**Metabolites detected in blood plasma of Kunming White mice on day 1 of pregnancy**

Adult outbred female mice were mated overnight with fertile males, and the morning a vaginal plug was found was counted as day 1 of pregnancy. Plasma was extracted with cold methanol, derivatized with methyl chloroformate and analysed by gas chromatography–mass spectrometry. This method mainly captures amino acids, organic acids and free fatty acids.

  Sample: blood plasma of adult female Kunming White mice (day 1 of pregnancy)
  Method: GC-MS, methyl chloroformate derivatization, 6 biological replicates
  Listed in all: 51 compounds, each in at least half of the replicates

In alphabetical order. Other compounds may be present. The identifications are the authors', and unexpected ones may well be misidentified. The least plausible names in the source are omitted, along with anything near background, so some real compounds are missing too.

Metabolite	Found in
2-Aminoadipic acid	6/6
2-Aminobutyric acid	6/6
2-Hydroxybutyric acid	6/6
2-Oxoglutaric acid	6/6
3-Methyl-2-oxovaleric acid	6/6
4-Hydroxyphenylacetic acid	6/6
Alanine	6/6
Arachidic acid	6/6
Arachidonic acid	6/6
Asparagine	6/6
Aspartic acid	6/6
beta-Alanine	6/6
Caprylic acid	5/6
cis-Aconitic acid	6/6
Citric acid	6/6
Creatinine	6/6
Cysteine	6/6
Dihomo-gamma-linolenic acid	6/6
Docosahexaenoic acid	6/6
EPA	6/6
Fumaric acid	6/6
gamma-Linolenic acid	6/6
Glutamic acid	6/6
Glutaric acid	6/6
Glutathione	6/6
Glycine	6/6
Heptadecanoic acid	6/6
Histidine	6/6
Isoleucine	6/6
Ketoleucine	6/6
Lactic acid	6/6
Lauric acid	6/6
Leucine	6/6
Lysine	6/6
Malic acid	6/6
Methionine	6/6
Myristic acid	6/6
Oleic acid	6/6
Ornithine	6/6
Pentadecanoic acid	6/6
Phenylalanine	6/6
Proline	6/6
Pyroglutamic acid	6/6
Serine	6/6
Stearic acid	6/6
Succinic acid	6/6
Threonine	6/6
trans-4-Hydroxyproline	6/6
Tryptophan	6/6
Tyrosine	6/6
Valine	6/6

The detected compounds span most proteinogenic amino acids, tricarboxylic acid cycle intermediates from citrate and cis-aconitate through 2-oxoglutarate, succinate, fumarate and malate, and lactate. Branched-chain keto acids (ketoleucine and 3-methyl-2-oxovaleric acid) appear alongside leucine, isoleucine and valine. Free fatty acids include saturated chains and omega-3 and omega-6 polyunsaturated acids such as arachidonic acid, EPA and DHA. The list is not ranked, so it says nothing about relative amounts.